# Plasma metabolites of C57BL/6 mice after one week of wheel running versus sedentary housing, positive-ion LC-MS

Mice ran in a wheel for one hour three times a day for a week, and sedentary controls were kept in cages. Their blood plasma was analysed by untargeted reverse-phase LC-MS/MS in positive ion mode. Carnitine carries fatty acids into mitochondria as acylcarnitines for oxidation, a route that is used heavily during endurance activity.

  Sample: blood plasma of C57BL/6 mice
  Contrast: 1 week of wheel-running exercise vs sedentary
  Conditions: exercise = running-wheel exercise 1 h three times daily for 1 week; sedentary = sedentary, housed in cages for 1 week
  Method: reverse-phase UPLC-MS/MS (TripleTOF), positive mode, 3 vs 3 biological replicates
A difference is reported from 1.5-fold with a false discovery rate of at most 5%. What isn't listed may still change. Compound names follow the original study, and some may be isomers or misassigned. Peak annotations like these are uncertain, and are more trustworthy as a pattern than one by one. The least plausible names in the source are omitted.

Of 28 compounds tested, 3 were higher and 5 lower in “exercise” than in “sedentary”.

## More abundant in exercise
  CAR 12:0	5.1×, 3/3 agree
  CAR 16:0	3.9×, 3/3 agree
  Palmitic acid	2×, 3/3 agree

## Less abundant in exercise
  Carnitine	4.8×, 3/3 agree
  Methionine sulfoxide	3.7×, 3/3 agree
  Methionine	3.3×, 3/3 agree
  Proline	2.4×, 3/3 agree
  LPE 18:1	1.9×, 3/3 agree

Lauroyl- and palmitoylcarnitine are higher and free carnitine is lower in the runners, a pattern consistent with more fatty acids being routed into mitochondrial oxidation. Methionine, methionine sulfoxide and proline are lower. These are untargeted annotations, and the timing of sampling relative to the last exercise bout is not stated.